**Isobutyric acid**

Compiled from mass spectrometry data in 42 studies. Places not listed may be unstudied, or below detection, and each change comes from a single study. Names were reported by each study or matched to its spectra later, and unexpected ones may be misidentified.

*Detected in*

• feces (Mus musculus) — 9 studies
• feces (Homo sapiens) — 6 studies
• blood serum (Mus musculus) — 4 studies
• colon contents (Mus musculus) — 3 studies
• blood serum (Homo sapiens) — 2 studies
• blood plasma (Homo sapiens) — 2 studies
• feces (Ailuropoda melanoleuca) — 1 study
• rumen fluid (Bos taurus) — 1 study
• cecal contents (Gallus gallus) — 1 study
• synovial fluid (Homo sapiens) — 1 study
• nasopharynx (Homo sapiens) — 1 study
• hepatocellular carcinoma (Mus musculus) — 1 study
• cecal contents (Mus musculus) — 1 study
• liver (Mus musculus) — 1 study
• intestinal contents (Mus musculus) — 1 study
• kidney (Mus musculus) — 1 study
• colonic contents (Ovis aries) — 1 study
• liver (Rattus norvegicus) — 1 study
• esophagus (Rattus norvegicus) — 1 study
• feces (Rattus norvegicus) — 1 study
• cecal contents (Rattus norvegicus) — 1 study
• wine (Vitis vinifera with Saccharomyces cerevisiae with Torulaspora delbrueckii with Lachancea thermotolerans with Pichia kluyveri with Metschnikowia pulcherrima with Starmerella bacillaris with Kazachstania aerobia) — 1 study
• wine (Vitis vinifera with Saccharomyces cerevisiae) — 1 study

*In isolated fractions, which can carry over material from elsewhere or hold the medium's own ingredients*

• cultured cells, culture medium (Enterococcus faecium) — 1 study
• culture medium (Lachnospiraceae bacterium) — 1 study
• cultured cells, culture medium (Streptomyces sp. HU2014) — 1 study

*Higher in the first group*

• colon contents of 5-week-old male C57BL/6J mice; IBS model (Citrobacter rodentium infection plus water avoidance stress) vs healthy control, both given PBS: 2.8-fold (n=6)
• LB broth culture supernatant for Sphingomonas paucimobilis; Sphingomonas paucimobilis-conditioned vs uninoculated LB medium: 3.3-fold (n=3)
• colonic feces of Sprague-Dawley rats; podophyllotoxin (20 mg/kg/day) vs control: 1.7-fold (n=7)
• feces of mice; ionizing radiation vs sham: 2.1-fold (n=5)
• feces of female BALB/c mice; synbiotic 2'-FL, LNnT and B. breve M-16V vs none, both in beta-lactoglobulin-sensitized mice: 2-fold (n=4)
• feces of male BALB/c mice; paeonol 50 mg/kg vs vehicle, both with 3% DSS colitis: 3.9-fold (n=7)
• feces of male BALB/c mice; paeonol 100 mg/kg vs vehicle, both with 3% DSS colitis: 6.4-fold (n=8)
• wine microvinified from Vitis vinifera cv. Merlot grapes; deficit irrigation vs full irrigation of Merlot vines: 1.7-fold (n=7)

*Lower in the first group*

• human blood serum; clear cell renal cell carcinoma vs healthy volunteers: 11-fold (n=10)
• feces of female C57BL/6J mice; vancomycin vs saline, day 7: 140-fold (n=5)
• feces of female C57BL/6J mice; levofloxacin vs saline, day 7: 22-fold (n=5)
• feces of female C57BL/6J mice; linezolid vs saline, day 7: 120-fold (n=5)
• faeces of 8-week-old male C57BL/6 mice; antibiotic cocktail (3 days) vs untreated: 8.5-fold (n=38)
• intestinal contents of mice; renal ischemia-reperfusion vs sham: 2.5-fold (n=7)